Title: Effect of sulfasalazine on fecal metabolites of mice with DSS colitis

Male BALB/c mice given 3% dextran sulfate sodium in drinking water for seven days were also gavaged twice daily with sulfasalazine at 500 mg/kg. Sulfasalazine is a standard ulcerative colitis drug that colonic bacteria split into the anti-inflammatory 5-aminosalicylic acid and sulfapyridine. Feces from these mice were compared with those of mice given DSS and vehicle only, using a targeted UPLC-MS/MS metabolite panel.

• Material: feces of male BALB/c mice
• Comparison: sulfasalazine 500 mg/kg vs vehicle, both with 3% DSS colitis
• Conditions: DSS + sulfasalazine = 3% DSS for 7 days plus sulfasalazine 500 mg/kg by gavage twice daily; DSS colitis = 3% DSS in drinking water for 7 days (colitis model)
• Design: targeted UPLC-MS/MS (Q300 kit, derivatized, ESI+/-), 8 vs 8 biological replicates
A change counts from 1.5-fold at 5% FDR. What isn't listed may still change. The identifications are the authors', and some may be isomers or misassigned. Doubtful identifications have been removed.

Of 146 compounds tested, 11 were higher and 21 lower in “DSS + sulfasalazine” than in “DSS colitis”.

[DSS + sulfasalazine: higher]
• Taurochenodeoxycholic acid; 9.1×, 7/8 agree
• omega-Muricholic acid; 7.1×, 8/8 agree
• beta-Muricholic acid; 5.4×, 8/8 agree
• Norcholic acid; 4.7×, 8/8 agree
• Asparagine; 4.2×, 8/8 agree
• Glycodeoxycholic acid; 3.9×, 8/8 agree
• 3-Oxocholic acid; 3.7×, 8/8 agree
• 7-Dehydrocholic acid; 3.3×, 7/8 agree
• Homoserine; 2.8×, 8/8 agree
• Hyodeoxycholic acid; 2.7×, 8/8 agree
• alpha-Linolenic acid; 2.6×, 7/8 agree

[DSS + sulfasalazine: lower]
• Aconitic acid; 5.6×, 6/8 agree
• 2-Oxoadipic acid; 5.3×, 6/7 agree
• 2-Oxoglutaric acid; 3.9×, 8/8 agree
• Phenylpyruvic acid; 3.6×, 8/8 agree
• Histidine; 3.2×, 8/8 agree
• Heptanoic acid; 2.9×, 8/8 agree
• Dimethylglycine; 2.7×, 7/8 agree
• Nonanoic acid; 2.6×, 8/8 agree
• Fructose; 2.4×, 8/8 agree
• Arachidonic acid; 2.4×, 8/8 agree
• Arginine; 2.3×, 8/8 agree
• 2-Hydroxy-3-methylbutyric acid; 2.2×, 8/8 agree
• 2-Aminobutyric acid; 2.2×, 8/8 agree
• 2-Hydroxybutyric acid; 2.2×, 8/8 agree
• Lauric acid; 2.1×, 8/8 agree
• Caprylic acid; 1.9×, 8/8 agree
• 3-Methyl-2-oxovaleric acid; 1.8×, 7/8 agree
• 3-Methyl-2-oxobutanoic acid; 1.7×, 8/8 agree
• Crotonic acid; 1.6×, 8/8 agree
• Ketoleucine; 1.6×, 8/8 agree
• FA 22:5; 1.6×, 8/8 agree

Bile acids dominate the increases, led by taurochenodeoxycholic acid and omega- and beta-muricholic acid. Among the decreases are the TCA-cycle intermediates 2-oxoglutaric and aconitic acid, and 2-oxoadipic acid. Both groups had colitis, so the comparison shows how the drug shifts the colitic state.